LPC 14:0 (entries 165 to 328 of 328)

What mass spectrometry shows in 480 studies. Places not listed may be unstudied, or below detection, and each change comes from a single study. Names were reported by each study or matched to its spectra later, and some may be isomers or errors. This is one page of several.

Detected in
- colorectum (Homo sapiens): 1 study
- OVCAR-8 cells (Homo sapiens): 1 study
- follicular fluid (Homo sapiens): 1 study
- cerebral cortex (Homo sapiens): 1 study
- PANC-1 cells (Homo sapiens): 1 study
- SW1990 cells (Homo sapiens): 1 study
- breast cancer cell lines (Homo sapiens): 1 study
- cultured cells (Komagataella phaffii): 1 study
- bud (Lycium barbarum): 1 study
- anterior insular cortex (Macaca fascicularis): 1 study
- parietal cortex (Macaca fascicularis): 1 study
- primary visual cortex (Macaca fascicularis): 1 study
- hemolymph (Macrobrachium rosenbergii): 1 study
- hepatopancreas (Macrobrachium rosenbergii): 1 study
- flower bud (Malus domestica): 1 study
- bone marrow mesenchymal stromal cells (Mus musculus): 1 study
- bone marrow-derived dendritic cells (Mus musculus): 1 study
- glioblastoma (Mus musculus): 1 study
- lung (Mus musculus): 1 study
- enthesis interstitial fluid (Mus musculus): 1 study
- EO771 cells (Mus musculus): 1 study
- cancer-associated adipocytes (Mus musculus): 1 study
- femur (Mus musculus): 1 study
- heart left ventricle (Mus musculus): 1 study
- group 2 innate lymphoid cells (Mus musculus): 1 study
- feces (Mus musculus with Rhizopus microsporus): 1 study
- bone marrow-derived osteoclasts (Mus musculus): 1 study
- hepatocellular carcinoma (Mus musculus): 1 study
- jejunum (Mus musculus): 1 study
- BV-2 cells (Mus musculus): 1 study
- frontal lobe (Mus musculus): 1 study
- skin wound (Mus musculus): 1 study
- spleen B cells (Mus musculus): 1 study
- 4T1 tumor (Mus musculus): 1 study
- skeletal muscle (Mus musculus): 1 study
- skin (Mus musculus): 1 study
- tear fluid (Mus musculus): 1 study
- KPC cells (Mus musculus): 1 study
- MSIE cells (Mus musculus): 1 study
- MC3T3-E1 cells (Mus musculus): 1 study
- left ventricle (Mus musculus): 1 study
- milk (Mus musculus): 1 study
- liver tumor (Mus musculus): 1 study
- colorectal tumor (Mus musculus): 1 study
- colon contents (Mus musculus with Toxoplasma gondii): 1 study
- subcutaneous adipose tissue (Mus musculus): 1 study
- renal proximal tubule cells (Mus musculus): 1 study
- colonic contents (Mus musculus): 1 study
- gut contents (Mus musculus): 1 study
- intestinal contents (Mus musculus with Escherichia coli): 1 study
- stomach (Mus musculus): 1 study
- inner ear (Mus musculus): 1 study
- bone marrow-derived macrophages (Mus musculus): 1 study
- cerebral cortex (Mus musculus): 1 study
- blood serum (Mus musculus with Babesia microti): 1 study
- articular cartilage (Mus musculus): 1 study
- alveolar macrophages (Mus musculus): 1 study
- bone marrow monocytes (Mus musculus): 1 study
- ovary (Mytilus edulis): 1 study
- testis (Mytilus edulis): 1 study
- leaf (Nicotiana tabacum): 1 study
- longissimus dorsi muscle (Oryctolagus cuniculus): 1 study
- abdominal aorta (Oryctolagus cuniculus): 1 study
- seed (Oryza sativa): 1 study
- grain (Oryza sativa): 1 study
- rumen fluid (Ovis aries): 1 study
- colonic contents (Ovis aries): 1 study
- feces (Ovis aries): 1 study
- skeletal muscle satellite cells (Ovis aries): 1 study
- milk (Ovis aries): 1 study
- left ventricle (Papio anubis): 1 study
- rhizome (Paris fargesii): 1 study
- rhizome (Paris forrestii): 1 study
- rhizome (Paris polyphylla var. yunnanensis): 1 study
- colon (Rattus norvegicus): 1 study
- myocardium (Rattus norvegicus): 1 study
- left ventricle (Rattus norvegicus): 1 study
- INS-1 cells (Rattus norvegicus): 1 study
- CTX TNA2 cells (Rattus norvegicus): 1 study
- bark (Salix integra): 1 study
- bark (Salix miyabeana): 1 study
- bark (Salix × jiangsuensis): 1 study
- midgut (Sesamia inferens): 1 study
- liver (Silurus meridionalis): 1 study
- intestinal contents (Siniperca chuatsi): 1 study
- leaf (Solanum tuberosum): 1 study
- shoot (Solanum tuberosum): 1 study
- seed (Sorghum bicolor): 1 study
- feces (Sus scrofa): 1 study
- cecal content (Sus scrofa): 1 study
- backfat (Sus scrofa): 1 study
- placenta (Sus scrofa): 1 study
- liver (Sus scrofa): 1 study
- ileum (Sus scrofa): 1 study
- larva (Tenebrio molitor): 1 study
- feces (Trachemys scripta elegans): 1 study
- blubber (Tursiops truncatus): 1 study

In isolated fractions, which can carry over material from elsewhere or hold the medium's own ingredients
- retina, photoreceptor outer segments (Danio rerio): 1 study
- PANC-1 cells, culture medium (Homo sapiens): 1 study
- glioblastoma stem cells, culture medium (Homo sapiens): 1 study
- glioblastoma stem cells, culture medium (Homo sapiens with Rattus norvegicus): 1 study
- gastric cancer organoids, culture medium (Homo sapiens): 1 study
- brain organoids, culture medium (Rattus norvegicus): 1 study

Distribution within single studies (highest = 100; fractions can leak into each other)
- Camellia lanceoleosa: seed kernel 100, stem 59, seed coat 44, flower 35, down to leaf 10

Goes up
- abdominal aorta of New Zealand white rabbits | balloon-injury atherosclerosis vs sham operation | 6.8× (n=6)
- EDTA blood plasma of adults | 6 months after COVID-19 hospitalization vs healthy controls | 1.5× (n=28)
- EDTA blood plasma of adults | 6-month convalescence vs acute COVID-19 | 2.5× (n=117)
- blood serum of Holstein dairy cattle | heifers vs growing heifers, both under normal conditions | 1.5× (n=6)
- blood serum of Holstein dairy cattle | lactating cows vs heifers, both under normal conditions | 2.7× (n=6)
- human blood serum | liver cirrhosis vs healthy | 2.9× (n=26)
- human blood serum from fasting adults | type 2 diabetes vs healthy | 1.6× (n=20)
- splenic CD8+ T cells from 8-week-old C57BL/6J mice, cultured in vitro | 48 h activation vs naive (0 h) | 3.2× (n=3)
- colorectal tumours of AOM/DSS-treated female C57BL/6J mice | Faecalibacterium prausnitzii plus Peptostreptococcus stomatis vs no bacterial intervention | 1.6× (n=3)
- Euglena gracilis cultured cells | 80 µmol/L gadolinium (8 days) vs normal medium | 2.2× (n=3)
- feces of mice | antibiotic treatment vs none, both PRV-infected (2 dpi) | 2.9× (n=4)
- dehusked grain of Hassawi red rice (Oryza sativa) | multiplex Hd2/Hd4/Hd5/GS3/GN1a/Sd1 mutant vs wild type | 2.5× (n=3)
- hippocampus of male C57BL/6J mice | chronic unpredictable mild stress (4 weeks) vs unstressed control | 2.2× (n=6)
- upper jaw bone around the first molar extraction site of 10-week-old mice | lymphatic endothelial cell ablation (Lyve1-DTA) vs Lyve1-tdTomato control, both after tooth extraction | 2.6× (n=6)
- jejunal contents of 21-day-old Bamei suckling piglets | early supplementary milk replacer vs sow's milk only | 1.7× (n=17)
- liver of young male C57BL/6J mice | 2-h nighttime restricted feeding vs ad libitum regular diet | 1.5× (n=5)
- liver of young male C57BL/6J mice | 30% cellulose fiber diet vs regular diet | 1.6× (n=5)
- liver of young male C57BL/6J mice | modified 30% cellulose fiber diet vs regular diet | 1.8× (n=5)
- human meningioma tumour tissue | grade III (anaplastic) vs grade I (benign) meningioma | 5× (n=6)
- mouse RAW 264.7 macrophage cells | DMXAA (16 h) vs unstimulated | 1.8× (n=3)
- developing grains of field-grown Oryza sativa | 10 vs 7 days after flowering, cultivar 9311 | 2.8× (n=4)
- developing grains of field-grown Oryza sativa | 14 vs 10 days after flowering, cultivar 9311 | 1.7× (n=4)
- developing grains of field-grown Oryza sativa | 10 vs 7 days after flowering, cultivar Nipponbare | 3.2× (n=4)
- developing grains of field-grown Oryza sativa | 14 vs 10 days after flowering, cultivar Nipponbare | 1.5× (n=4); this study has 3 more such comparisons

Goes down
- cisplatin-resistant human A2780/DDP ovarian cancer cells | cisplatin (10 µM, 24 h) vs control | 2.6× (n=3)
- human A549 lung adenocarcinoma cells | influenza A H1N1 (WSN) infection vs mock | 2.3× (n=6)
- human T cells expanded in culture from peripheral blood mononuclear cells after anti-CD3/CD28 activation | 10 mM lactic acid vs control medium (12 days) | 3.3× (n=4)
- blood plasma of 40-week-old rats | spontaneously hypertensive rats vs Wistar-Kyoto rats | 1.8× (n=6)
- human blood plasma | FH-deficient RCC vs no-tumor controls | 3.2× (n=10)
- human blood plasma | FH-deficient RCC vs FH-wildtype RCC | 3.9× (n=10)
- EDTA blood plasma of adults | acute COVID-19 (at hospital admission) vs healthy controls | 1.6× (n=28)
- blood plasma of multiparous Holstein dairy cows | day of calving vs 21 days prepartum | 2.6× (n=22)
- human blood serum | traumatic intracerebral hemorrhage vs controls | 2.2× (n=10)
- blood serum from adult women | COVID-19 vs healthy, in women | 1.9× (n=10)
- serum of adult COVID-19 patients without major comorbidities | fatal vs asymptomatic COVID-19 | 2× (n=16)
- human blood serum | chronic hepatitis B immune tolerant phase vs healthy | 1.6× (n=18)
- human blood serum | chronic hepatitis B immune active phase vs healthy | 1.6× (n=12)
- human blood serum | chronic hepatitis B inactive carrier phase vs healthy | 1.7× (n=19)
- human blood serum | chronic hepatitis B HBeAg-negative phase vs healthy | 1.6× (n=19)
- mid-brain segment including basal ganglia of C57BL/6 mice | postnatal day 56 vs postnatal day 21, vehicle-treated | 2× (n=6)
- mouse C2C12 cells | brown adipocyte-like differentiation (96 h) vs undifferentiated, wild type | 1.7× (n=3)
- human Calu-3 lung adenocarcinoma cells | influenza A virus infection (MOI 1, 12 h) vs mock | 1.7× (n=4)
- colonic contents of female C57BL/6J mice | acute Toxoplasma gondii ME49 infection (day 10) vs PBS-gavaged uninfected | 2.1× (n=6)
- human corneal epithelial cells | blue-light exposure vs control | 1.6× (n=6)
- feces of mice | fecal microbiota transplantation vs none after antibiotics, both PRV-infected (2 dpi) | 4.7× (n=4)
- heart tissue of mice | two-hit HFpEF (high-fat diet + L-NAME) vs control | 1.8× (n=3)
- human Hep-G2 hepatoblastoma cells | FCCP (2 h) vs DMSO vehicle | 1.5× (n=4)
- human Hep-G2 hepatoblastoma cells | simvastatin (2 h) vs DMSO vehicle | 2.6× (n=4)
- human Hep-G2 hepatoblastoma cells | antimycin A (2 h) vs DMSO vehicle | 1.8× (n=4)
- surgically resected human kidney tissue from clear cell renal cell carcinoma patients | ccRCC tumour vs adjacent normal kidney | 4.7× (n=11)
- liver of male C57BL/6J mice | Malus hupehensis leaf extract (1.68 g/kg, 10 days) vs saline, both with carbon tetrachloride-induced liver injury | 1.8× (n=7)
- liver of C57BL/6 mice | postnatal day 56 vs postnatal day 21, vehicle-treated | 3.4× (n=6)
- lung tissue of mice | LPS-induced acute lung injury vs PBS | 1.7× (n=10)
- thioglycollate-elicited peritoneal macrophages of 12-week-old C57BL/6 mice | FACS sorting vs directly pelleted | 1.9× (n=5)
- developing grains of Sorghum bicolor 32 days after flowering | glutinous cultivar GJH1 vs non-glutinous cultivar BTx623 | 8.7× (n=3)
- skin of female Yulin black duck embryos | embryonic day 21 vs embryonic day 15 | 2.2× (n=6)

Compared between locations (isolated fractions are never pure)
- Camellia lanceoleosa | flower vs leaf | 3.5× higher (n=3)
- Camellia lanceoleosa | root vs leaf | 3.1× higher (n=3)
- Camellia lanceoleosa | seed kernel vs seed coat | 2.4× higher (n=3)
- Camellia lanceoleosa | stem vs leaf | 5.9× higher (n=3)